**Equol sulfate**

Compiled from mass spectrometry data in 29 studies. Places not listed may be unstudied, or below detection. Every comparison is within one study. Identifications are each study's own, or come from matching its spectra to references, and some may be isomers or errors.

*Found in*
* blood serum (Mus musculus)  10 studies
* feces (Mus musculus)  3 studies
* blood plasma (Mus musculus)  2 studies
* gastrocnemius muscle (Mus musculus)  2 studies
* liver (Mus musculus)  2 studies
* cecal contents (Rattus norvegicus)  2 studies
* blood serum (Rattus norvegicus)  2 studies
* milk (Bos taurus)  1 study
* feces (Felis catus)  1 study
* blood plasma (Homo sapiens)  1 study
* patient-derived xenograft tumor (Homo sapiens with Mus musculus)  1 study
* glioblastoma xenograft (Homo sapiens with Mus musculus)  1 study
* intestinal contents (Mus musculus)  1 study
* cecal contents (Mus musculus)  1 study
* placenta (Mus musculus)  1 study
* fetal serum (Mus musculus)  1 study
* heart (Mus musculus)  1 study
* quadriceps muscle (Mus musculus)  1 study
* brain (Mus musculus)  1 study
* blood serum (Sus scrofa)  1 study

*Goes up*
* high-fat diet vs standard diet, wild type, in blood serum of adult male C57BL/6J mice: quantified only in WT high-fat diet (n=4)
* high-fat diet vs standard diet, NQO1 transgenic, in blood serum of adult male C57BL/6J mice: quantified only in NQO1-Tg high-fat diet (n=5)
* postnatal day 56 vs postnatal day 21, vehicle-treated, in mid-brain segment including basal ganglia of C57BL/6 mice: 2.3-fold (n=6)
* ErbB2 knock-in plus ERRα knockout vs wild type, in hearts of 15-week-old male FVB mice: 1.5-fold (n=8)

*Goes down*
* high-fat diet vs control diet, both wild type, in blood serum of 24-week-old FVB mice: 2.2-fold (n=6)
* broad-spectrum antibiotics vs untreated, both uninfected, in blood serum of female C57BL/6 mice: 410-fold (n=6)
* calorie restriction (fasted overnight) vs ad libitum feeding (not fasted), in blood serum of 87-week-old female C57BL/6J mice: 6.5-fold (n=8)
* calorie restriction in two meals (fasted overnight) vs ad libitum feeding (not fasted), in blood serum of 87-week-old female C57BL/6J mice: 3.4-fold (n=8)
* 8 h time-restricted feeding (fasted overnight) vs ad libitum feeding (not fasted), in blood serum of 87-week-old female C57BL/6J mice: 1.6-fold (n=7)
* control purified diet vs chow, in feces of mice: 48-fold (n=5)